# Protein abundance in the second stem internode of Arabidopsis thaliana [1-285 of 13144]

Researchers collected the second internode of the flowering stem, the segment between two nodes, from 30-day-old Arabidopsis thaliana Col-0 plants grown under continuous light. Internodes elongate and lay down lignified vascular and fibre tissue that supports the inflorescence. Tissue from several plants was pooled, and proteins were measured by label-free mass spectrometry.

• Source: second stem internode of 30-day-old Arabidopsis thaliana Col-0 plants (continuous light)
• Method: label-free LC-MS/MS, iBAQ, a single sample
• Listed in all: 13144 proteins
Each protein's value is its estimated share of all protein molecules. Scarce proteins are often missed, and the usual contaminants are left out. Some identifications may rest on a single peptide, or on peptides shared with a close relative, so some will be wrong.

| rank | gene | protein name | share (%) |
| --- | --- | --- | --- |
| 1 | rbcL | Ribulose bisphosphate carboxylase large chain | 2.1 |
| 2 | RBCS-2B | Ribulose bisphosphate carboxylase small subunit 2B, chloroplastic | 1.2 |
| 3 | LTP4 | Non-specific lipid-transfer protein 4 | 0.75 |
| 4 | TUBB3 |  | 0.7 |
| 5 | psbB | Photosystem II CP47 reaction center protein | 0.7 |
| 6 | TUBA4 |  | 0.63 |
| 7 | MS1 | 5-methyltetrahydropteroyltriglutamate--homocysteine methyltransferase 1 | 0.59 |
| 8 | TGG2 | Myrosinase 2 | 0.59 |
| 9 | RCA | Ribulose bisphosphate carboxylase/oxygenase activase, chloroplastic | 0.58 |
| 10 | atpB | ATP synthase subunit beta, chloroplastic | 0.58 |
| 11 | psbA | Photosystem II protein D1 | 0.52 |
| 12 | METK3 | S-adenosylmethionine synthase 3 | 0.51 |
| 13 | TIP1-2 | Aquaporin TIP1-2 | 0.45 |
| 14 | psbC | Photosystem II CP43 reaction center protein | 0.44 |
| 15 | LHCB1.1 |  | 0.42 |
| 16 | LHCB5 | Chlorophyll a-b binding protein CP26, chloroplastic | 0.42 |
| 17 | CAT3 | Catalase-3 | 0.41 |
| 18 | psaC | Photosystem I iron-sulfur center | 0.41 |
| 19 | LTP3 | Non-specific lipid-transfer protein 3 | 0.41 |
| 20 | DRT112 | Plastocyanin major isoform, chloroplastic | 0.41 |
| 21 | TIP1-1 | Aquaporin TIP1-1 | 0.4 |
| 22 | GAPC1 | Glyceraldehyde-3-phosphate dehydrogenase GAPC1, cytosolic | 0.4 |
| 23 | ACT7 | Actin-7 | 0.39 |
| 24 | psaD1 | Photosystem I reaction center subunit II-1, chloroplastic | 0.39 |
| 25 | LHCA3 | Photosystem I chlorophyll a/b-binding protein 3-1, chloroplastic | 0.38 |
| 26 | psbD | Photosystem II D2 protein | 0.37 |
| 27 | A1 |  | 0.37 |
| 28 | OMT1 | Flavone 3'-O-methyltransferase 1 | 0.37 |
| 29 | PSBO1 | Oxygen-evolving enhancer protein 1-1, chloroplastic | 0.36 |
| 30 | APX1 | L-ascorbate peroxidase 1, cytosolic | 0.36 |
| 31 | PGK1 | Phosphoglycerate kinase 1, chloroplastic | 0.33 |
| 32 | PSBQ1 | Oxygen-evolving enhancer protein 3-1, chloroplastic | 0.33 |
| 33 | PSBP1 | Oxygen-evolving enhancer protein 2-1, chloroplastic | 0.32 |
| 34 | At1g75280 | Isoflavone reductase homolog P3 | 0.32 |
| 35 | GSTF9 | Glutathione S-transferase F9 | 0.3 |
| 36 | ADK1 | Adenosine kinase 1 | 0.29 |
| 37 | atpA | ATP synthase subunit alpha, chloroplastic | 0.29 |
| 38 | TGG1 | Myrosinase 1 | 0.29 |
| 39 | RPS8A | Small ribosomal subunit protein eS8z | 0.28 |
| 40 | CYP18-4 | Peptidyl-prolyl cis-trans isomerase CYP18-4 | 0.27 |
| 41 | TKL-1 | Transketolase-1, chloroplastic | 0.27 |
| 42 | psaB | Photosystem I P700 chlorophyll a apoprotein A2 | 0.27 |
| 43 | GDCST | Aminomethyltransferase, mitochondrial | 0.27 |
| 44 | At1g53240 | Malate dehydrogenase 1, mitochondrial | 0.27 |
| 45 | BCA2 | Beta carbonic anhydrase 2, chloroplastic | 0.27 |
| 46 | At5g08690 | ATP synthase subunit beta-2, mitochondrial | 0.26 |
| 47 | CCOAOMT1 | Caffeoyl-CoA O-methyltransferase 1 | 0.26 |
| 48 | RBCS-1A | Ribulose bisphosphate carboxylase small subunit 1A, chloroplastic | 0.25 |
| 49 | ACT2 | Actin-2 | 0.24 |
| 50 | psbH | Photosystem II reaction center protein H | 0.24 |
| 51 | psaA | Photosystem I P700 chlorophyll a apoprotein A1 | 0.23 |
| 52 | petA | Cytochrome f | 0.23 |
| 53 | GLP1 | Germin-like protein subfamily 3 member 1 | 0.23 |
| 54 | SHM4 | Serine hydroxymethyltransferase 4 | 0.23 |
| 55 | ENO2 | Bifunctional enolase 2/transcriptional activator | 0.23 |
| 56 | CYP19-1 | Peptidyl-prolyl cis-trans isomerase CYP19-1 | 0.23 |
| 57 | FLA11 | Fasciclin-like arabinogalactan protein 11 | 0.22 |
| 58 | GAPB | Glyceraldehyde-3-phosphate dehydrogenase GAPB, chloroplastic | 0.22 |
| 59 | GLN2 | Glutamine synthetase, chloroplastic/mitochondrial | 0.22 |
| 60 | PIP1-2 | Aquaporin PIP1-2 | 0.22 |
| 61 | PSAF | Photosystem I reaction center subunit III, chloroplastic | 0.21 |
| 62 | SBT3.13 | Subtilisin-like protease SBT3.13 | 0.21 |
| 63 | At3g62290 | AT3G62290 protein | 0.21 |
| 64 | GLO1 | Glycolate oxidase 1 | 0.21 |
| 65 | SHM1 | Serine hydroxymethyltransferase 1, mitochondrial | 0.21 |
| 66 | GAPA1 | Glyceraldehyde-3-phosphate dehydrogenase GAPA1, chloroplastic | 0.21 |
| 67 | DHAR1 | Glutathione S-transferase DHAR1, mitochondrial | 0.21 |
| 68 | MDH1 | Malate dehydrogenase 1, cytoplasmic | 0.21 |
| 69 | FBA8 | Fructose-bisphosphate aldolase 8, cytosolic | 0.2 |
| 70 | SAHH1 | Adenosylhomocysteinase 1 | 0.2 |
| 71 | HSP70-1 | Heat shock 70 kDa protein 1 | 0.2 |
| 72 | TUBB6 | Tubulin beta-6 chain | 0.2 |
| 73 | At1g32060 | Phosphoribulokinase, chloroplastic | 0.2 |
| 74 | FBA2 | Fructose-bisphosphate aldolase 2, chloroplastic | 0.2 |
| 75 | XTH24 | Xyloglucan endotransglucosylase/hydrolase protein 24 | 0.19 |
| 76 | RPS20A | Small ribosomal subunit protein uS10z/uS10x | 0.19 |
| 77 | PSAL | Photosystem I reaction center subunit XI, chloroplastic | 0.19 |
| 78 | LHCB4.2 | Chlorophyll a-b binding protein CP29.2, chloroplastic | 0.19 |
| 79 | VHA-c3 |  | 0.19 |
| 80 | TRX3 | Thioredoxin H3 | 0.19 |
| 81 | CYP18-3 | Peptidyl-prolyl cis-trans isomerase CYP18-3 | 0.19 |
| 82 | CAT2 | Catalase-2 | 0.18 |
| 83 | GLDP1 | Glycine dehydrogenase (decarboxylating) 1, mitochondrial | 0.18 |
| 84 | PRF2 | Profilin-2 | 0.18 |
| 85 | LOS1 | Elongation factor 2 | 0.18 |
| 86 | ERD14 | Dehydrin ERD14 | 0.18 |
| 87 | GER3 | Germin-like protein subfamily 3 member 3 | 0.18 |
| 88 | AAC1 | ADP,ATP carrier protein 1, mitochondrial | 0.17 |
| 89 | LHCB3 | Chlorophyll a-b binding protein 3, chloroplastic | 0.17 |
| 90 | ANN1 | Annexin D1 | 0.17 |
| 91 | TCTP1 | Translationally-controlled tumor protein 1 | 0.17 |
| 92 | CSD1 | Superoxide dismutase [Cu-Zn] 1 | 0.17 |
| 93 | BGLU18 | Beta-D-glucopyranosyl abscisate beta-glucosidase | 0.17 |
| 94 | RPL23AB | Large ribosomal subunit protein uL23y | 0.17 |
| 95 | XTH4 | Xyloglucan endotransglucosylase/hydrolase protein 4 | 0.17 |
| 96 | CSD2 | Superoxide dismutase [Cu-Zn] 2, chloroplastic | 0.17 |
| 97 | VHA-B1 | V-type proton ATPase subunit B1 | 0.17 |
| 98 | CICDH | Cytosolic isocitrate dehydrogenase [NADP] | 0.16 |
| 99 | LHCB6 |  | 0.16 |
| 100 | TUFA | Elongation factor Tu, chloroplastic | 0.16 |
| 101 | RPL9B | Large ribosomal subunit protein uL6z/uL6y | 0.16 |
| 102 | LFNR1 | Ferredoxin--NADP reductase, leaf isozyme 1, chloroplastic | 0.16 |
| 103 | PSBS | Photosystem II 22 kDa protein, chloroplastic | 0.16 |
| 104 | PER64 | Peroxidase 64 | 0.15 |
| 105 | LTP1 | Non-specific lipid-transfer protein 1 | 0.15 |
| 106 | RPS4B | Small ribosomal subunit protein eS4y | 0.15 |
| 107 | TIM | Triosephosphate isomerase, chloroplastic | 0.15 |
| 108 | PRXIIB | Peroxiredoxin-2B | 0.15 |
| 109 | RUB1 | Ubiquitin-NEDD8-like protein RUB1 | 0.15 |
| 110 | CYP20-3 | Peptidyl-prolyl cis-trans isomerase CYP20-3, chloroplastic | 0.15 |
| 111 | At2g07698 | ATP synthase subunit alpha, mitochondrial | 0.15 |
| 112 | At5g19510 | Elongation factor 1-beta 2 | 0.15 |
| 113 | RBCS-1B | Ribulose bisphosphate carboxylase small subunit 1B, chloroplastic | 0.15 |
| 114 | psbF | Cytochrome b559 subunit beta | 0.14 |
| 115 | METK4 | S-adenosylmethionine synthase 4 | 0.14 |
| 116 | RPL5A | Large ribosomal subunit protein uL18z | 0.14 |
| 117 | CTIMC | Triosephosphate isomerase, cytosolic | 0.14 |
| 118 | At1g07660 | Histone H4 | 0.14 |
| 119 | At5g22580 | Stress-response A/B barrel domain-containing protein At5g22580 | 0.14 |
| 120 | EIF4A1 | Eukaryotic initiation factor 4A-1 | 0.14 |
| 121 | RPL30C | Large ribosomal subunit protein eL30x | 0.14 |
| 122 | RPL26A | Large ribosomal subunit protein uL24z | 0.14 |
| 123 | GSTU20 | Glutathione S-transferase U20 | 0.14 |
| 124 | GGAT1 | Glutamate--glyoxylate aminotransferase 1 | 0.14 |
| 125 | RPS24B | Small ribosomal subunit protein eS24y | 0.14 |
| 126 | At2g31390 | Probable fructokinase-1 | 0.14 |
| 127 | psbE | Cytochrome b559 subunit alpha | 0.14 |
| 128 | RPL11B | Large ribosomal subunit protein uL5y/uL5x/uL5w | 0.14 |
| 129 | RPL15A | Large ribosomal subunit protein eL15z | 0.14 |
| 130 | RPL18C | Large ribosomal subunit protein eL18x | 0.14 |
| 131 | RPS13B | Small ribosomal subunit protein uS15y | 0.14 |
| 132 | VDAC1 | Mitochondrial outer membrane protein porin 1 | 0.14 |
| 133 | RPL6B | Large ribosomal subunit protein eL6y | 0.14 |
| 134 | BAS1 | 2-Cys peroxiredoxin BAS1, chloroplastic | 0.14 |
| 135 | RPS6B | Small ribosomal subunit protein eS6y | 0.13 |
| 136 | CSP41B | Chloroplast stem-loop binding protein of 41 kDa b, chloroplastic | 0.13 |
| 137 | RPSaA | Small ribosomal subunit protein uS2z | 0.13 |
| 138 | PRF1 | Profilin-1 | 0.13 |
| 139 | At1g72230 | (thale cress) hypothetical protein | 0.13 |
| 140 | RPL8C | Large ribosomal subunit protein uL2x | 0.13 |
| 141 | VHA-A | V-type proton ATPase catalytic subunit A | 0.13 |
| 142 | GDH3 | Glycine cleavage system H protein 3, mitochondrial | 0.13 |
| 143 | RPL23A | Large ribosomal subunit protein uL14x/uL14z/uL14y | 0.13 |
| 144 | MLP28 | MLP-like protein 28 | 0.12 |
| 145 | At3g55800 | Sedoheptulose-1,7-bisphosphatase, chloroplastic | 0.12 |
| 146 | ADH2 | Alcohol dehydrogenase class-3 | 0.12 |
| 147 | PCAP1 | Plasma membrane-associated cation-binding protein 1 | 0.12 |
| 148 | petC | Cytochrome b6-f complex iron-sulfur subunit, chloroplastic | 0.12 |
| 149 | RPS17B | Small ribosomal subunit protein eS17y | 0.12 |
| 150 | PSAK | Photosystem I reaction center subunit psaK, chloroplastic | 0.12 |
| 151 | GLX1 | Lactoylglutathione lyase GLX1 | 0.12 |
| 152 | LHCA1 | Chlorophyll a-b binding protein 6, chloroplastic | 0.12 |
| 153 | RPL27AB | Large ribosomal subunit protein uL15y | 0.12 |
| 154 | UGD2 | UDP-glucose 6-dehydrogenase 2 | 0.12 |
| 155 | BIP2 | Heat shock 70 kDa protein BIP2 | 0.12 |
| 156 | PGLP1A |  | 0.12 |
| 157 | RPL14B | Large ribosomal subunit protein eL14y | 0.12 |
| 158 | PSAH1 | Photosystem I reaction center subunit VI-1, chloroplastic | 0.12 |
| 159 | PGK3 | Phosphoglycerate kinase 3, cytosolic | 0.12 |
| 160 | PDF2.3 | Defensin-like protein 1 | 0.12 |
| 161 | SAM1 | S-adenosylmethionine synthase 1 | 0.12 |
| 162 | RAN1 | GTP-binding nuclear protein Ran-1 | 0.12 |
| 163 | TUBB4 | Tubulin beta-4 chain | 0.12 |
| 164 | RPL7AB | Large ribosomal subunit protein eL8y | 0.12 |
| 165 | SAM2 | S-adenosylmethionine synthase 2 | 0.12 |
| 166 | PSBQ2 | Oxygen-evolving enhancer protein 3-2, chloroplastic | 0.12 |
| 167 | At5g07030 | Peptidase A1 domain-containing protein | 0.12 |
| 168 | atpF | ATP synthase subunit b, chloroplastic | 0.12 |
| 169 | HIRD11 | Dehydrin HIRD11 | 0.11 |
| 170 | HSP90-2 | Heat shock protein 90-2 | 0.11 |
| 171 | CBSX3 | CBS domain-containing protein CBSX3, mitochondrial | 0.11 |
| 172 | UXS3 | UDP-glucuronic acid decarboxylase 3 | 0.11 |
| 173 | GLN1-3 | Glutamine synthetase cytosolic isozyme 1-3 | 0.11 |
| 174 | GRXC2 | Glutaredoxin-C2 | 0.11 |
| 175 | MTHFR1 | Methylenetetrahydrofolate reductase (NADH) 1 | 0.11 |
| 176 | At1g29670 | GDSL esterase/lipase At1g29670 | 0.11 |
| 177 | PAL1 | Phenylalanine ammonia-lyase 1 | 0.11 |
| 178 | RPS11A | Small ribosomal subunit protein uS17z | 0.11 |
| 179 | CPN20 | 20 kDa chaperonin, chloroplastic | 0.11 |
| 180 | RPL18AB | Large ribosomal subunit protein eL20y | 0.11 |
| 181 | JAL35 | Jacalin-related lectin 35 | 0.11 |
| 182 | AGT1 | Serine--glyoxylate aminotransferase | 0.11 |
| 183 | FQR1 | NAD(P)H dehydrogenase (quinone) FQR1 | 0.11 |
| 184 | RPP2A | Large ribosomal subunit protein P2z | 0.1 |
| 185 | VDAC2 | Mitochondrial outer membrane protein porin 2 | 0.1 |
| 186 | ELF5A-2 | Eukaryotic translation initiation factor 5A-2 | 0.1 |
| 187 | VHA-E1 | V-type proton ATPase subunit E1 | 0.1 |
| 188 | MSD1 | Superoxide dismutase [Mn] 1, mitochondrial | 0.1 |
| 189 | VDAC3 | Mitochondrial outer membrane protein porin 3 | 0.1 |
| 190 | FLA8 | Fasciclin-like arabinogalactan protein 8 | 0.1 |
| 191 | ARP1 | Large ribosomal subunit protein uL3z | 0.1 |
| 192 | LPD1 | Dihydrolipoyl dehydrogenase 1, mitochondrial | 0.1 |
| 193 | PIP2-1 | Aquaporin PIP2-1 | 0.1 |
| 194 | At1g30230 | Elongation factor 1-delta 1 | 0.1 |
| 195 | MS2 | 5-methyltetrahydropteroyltriglutamate--homocysteine methyltransferase 2 | 0.1 |
| 196 | At5g02160 | (thale cress) hypothetical protein | 0.099 |
| 197 | RPS26B | Small ribosomal subunit protein eS26z | 0.099 |
| 198 | UBC10 | Ubiquitin-conjugating enzyme E2 10 | 0.096 |
| 199 | PLDALPHA1 | Phospholipase D alpha 1 | 0.096 |
| 200 | PIP2-7 | Aquaporin PIP2-7 | 0.096 |
| 201 | PRXQ | Peroxiredoxin Q, chloroplastic | 0.095 |
| 202 | THFS | Formate--tetrahydrofolate ligase | 0.095 |
| 203 | RPL13B | Large ribosomal subunit protein eL13z | 0.095 |
| 204 | PLAT2 | PLAT domain-containing protein 2 | 0.093 |
| 205 | RPL36C | Large ribosomal subunit protein eL36x | 0.093 |
| 206 | RPL32A | Large ribosomal subunit protein eL32z | 0.092 |
| 207 | PLAT1 | PLAT domain-containing protein 1 | 0.092 |
| 208 | MPT3 | Mitochondrial phosphate carrier protein 3, mitochondrial | 0.092 |
| 209 | At3g47070 | Uncharacterized protein At3g47070 | 0.092 |
| 210 | PRXIIE | Peroxiredoxin-2E, chloroplastic | 0.092 |
| 211 | PIP1-3 | Aquaporin PIP1-3 | 0.091 |
| 212 | AVP1 | Pyrophosphate-energized vacuolar membrane proton pump 1 | 0.091 |
| 213 | STR16 | Thiosulfate sulfurtransferase 16, chloroplastic | 0.091 |
| 214 | RPP0B | Large ribosomal subunit protein uL10y | 0.09 |
| 215 | At1g52740 | Probable histone H2A variant 3 | 0.089 |
| 216 | RPL35A | Large ribosomal subunit protein uL29z | 0.089 |
| 217 | TUBA3 |  | 0.089 |
| 218 | MP3 | Probable steroid-binding protein 3 | 0.089 |
| 219 | At1g57720 | Probable elongation factor 1-gamma 2 | 0.089 |
| 220 | ATPC1 | ATP synthase gamma chain 1, chloroplastic | 0.087 |
| 221 | CSP41A | Chloroplast stem-loop binding protein of 41 kDa a, chloroplastic | 0.087 |
| 222 | CP31A | 31 kDa ribonucleoprotein, chloroplastic | 0.087 |
| 223 | MDAR1 | Monodehydroascorbate reductase 1, peroxisomal | 0.086 |
| 224 | petD | Cytochrome b6-f complex subunit 4 | 0.086 |
| 225 | RPL21A | Large ribosomal subunit protein eL21z/eL21y | 0.086 |
| 226 | LHB1B2 |  | 0.086 |
| 227 | CFBP1 | Fructose-1,6-bisphosphatase 1, chloroplastic | 0.085 |
| 228 | RPL4D | Large ribosomal subunit protein uL4y | 0.085 |
| 229 | PSAE1 | Photosystem I reaction center subunit IV A, chloroplastic | 0.085 |
| 230 | SAHH2 | Adenosylhomocysteinase 2 | 0.085 |
| 231 | RPS3B | Small ribosomal subunit protein uS3y | 0.085 |
| 232 | NDK1 | Nucleoside diphosphate kinase 1 | 0.084 |
| 233 | RPP3B | Large ribosomal subunit protein P3y | 0.084 |
| 234 | MPPalpha1 | Probable mitochondrial-processing peptidase subunit alpha-1, mitochondrial | 0.084 |
| 235 | RPL17B | Large ribosomal subunit protein uL22y | 0.083 |
| 236 | PATL1 | Patellin-1 | 0.083 |
| 237 | RACK1A | Small ribosomal subunit protein RACK1z | 0.082 |
| 238 | At3g15360 | Thioredoxin M4, chloroplastic | 0.082 |
| 239 | LAP1 | Leucine aminopeptidase 1 | 0.082 |
| 240 | CAD5 | Cinnamyl alcohol dehydrogenase 5 | 0.082 |
| 241 | PMDH2 | Malate dehydrogenase 2, peroxisomal | 0.082 |
| 242 | RPL27B | Large ribosomal subunit protein eL27y | 0.081 |
| 243 | RPS27AB | Ubiquitin-ribosomal protein eS31y fusion protein | 0.081 |
| 244 | RPL28A | Large ribosomal subunit protein eL28z | 0.081 |
| 245 | At1g75300 | At1g75300 | 0.08 |
| 246 | ENODL19 | Early nodulin-like protein 19 | 0.08 |
| 247 | GAD2 | Glutamate decarboxylase 2 | 0.08 |
| 248 | At1g53070 | Lectin-like protein At1g53070 | 0.08 |
| 249 | 4CL1 | 4-coumarate--CoA ligase 1 | 0.08 |
| 250 | RPS16A | Small ribosomal subunit protein uS9z | 0.08 |
| 251 | DTC | Mitochondrial dicarboxylate/tricarboxylate transporter DTC | 0.08 |
| 252 | PME3 | Pectinesterase/pectinesterase inhibitor 3 | 0.08 |
| 253 | PSAN | Photosystem I reaction center subunit N, chloroplastic | 0.079 |
| 254 | At1g22480 | (thale cress) hypothetical protein | 0.079 |
| 255 | PSBO2 | Oxygen-evolving enhancer protein 1-2, chloroplastic | 0.079 |
| 256 | H2B | Histone H2B.6 | 0.079 |
| 257 | FDH1 | Formate dehydrogenase, chloroplastic/mitochondrial | 0.078 |
| 258 | TPT | Triose phosphate/phosphate translocator TPT, chloroplastic | 0.078 |
| 259 | RPS30A | Small ribosomal subunit protein eS30z/eS30y/eS30x | 0.077 |
| 260 | RBG7 | Glycine-rich RNA-binding protein 7 | 0.077 |
| 261 | CSE | Caffeoylshikimate esterase | 0.077 |
| 262 | PGD2 | 6-phosphogluconate dehydrogenase, decarboxylating 2 | 0.077 |
| 263 | At3g17020 | AT3g17020/K14A17_14 | 0.076 |
| 264 | HSP70-6 | Heat shock 70 kDa protein 6, chloroplastic | 0.076 |
| 265 | CSD3 | Superoxide dismutase [Cu-Zn] 3 | 0.076 |
| 266 | RTNLB1 | Reticulon-like protein B1 | 0.076 |
| 267 | CYP73A5 | Trans-cinnamate 4-monooxygenase | 0.075 |
| 268 | CPN60A1 | Chaperonin 60 subunit alpha 1, chloroplastic | 0.075 |
| 269 | FLA2 | Fasciclin-like arabinogalactan protein 2 | 0.075 |
| 270 | At2g27330 | At2g27330 | 0.075 |
| 271 | CAS | Calcium sensing receptor, chloroplastic | 0.075 |
| 272 | HPR | Glycerate dehydrogenase HPR, peroxisomal | 0.074 |
| 273 | RPS14C | Small ribosomal subunit protein uS11x | 0.074 |
| 274 | RPS2C | Small ribosomal subunit protein uS5x | 0.074 |
| 275 | TRXM2 | Thioredoxin M2, chloroplastic | 0.073 |
| 276 | At1g09310 | T31J12.3 protein | 0.073 |
| 277 | LHCB4.1 | Chlorophyll a-b binding protein CP29.1, chloroplastic | 0.073 |
| 278 | RPS28A | Small ribosomal subunit protein eS28z/eS28y | 0.072 |
| 279 | VHA-G1 | V-type proton ATPase subunit G1 | 0.071 |
| 280 | RIDA | Reactive Intermediate Deaminase A, chloroplastic | 0.071 |
| 281 | RPS9B | Small ribosomal subunit protein uS4z | 0.071 |
| 282 | At1g23190 | Probable phosphoglucomutase, cytoplasmic 1 | 0.07 |
| 283 | At1g22410 | Phospho-2-dehydro-3-deoxyheptonate aldolase | 0.07 |
| 284 | At4g23670 | Bet v I/Major latex protein domain-containing protein | 0.07 |
| 285 | UGE1 | Bifunctional UDP-glucose 4-epimerase and UDP-xylose 4-epimerase 1 | 0.069 |

Photosynthetic proteins lead, reflecting the green cortex of the stem. Tubulins TUBB3 and TUBA4 and the lipid-transfer proteins LTP3 and LTP4 are also near the top, as are CCOAOMT1 and OMT1 from phenylpropanoid metabolism. The methyl-cycle enzymes MS1 and METK3 are also highly ranked.